TG 17:1_18:2_18:2

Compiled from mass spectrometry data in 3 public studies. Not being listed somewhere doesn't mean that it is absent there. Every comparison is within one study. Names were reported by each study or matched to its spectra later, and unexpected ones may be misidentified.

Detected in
- kidney marrow (Danio rerio)	1 study
- blood plasma (Homo sapiens)	1 study
- heart (Mus musculus)	1 study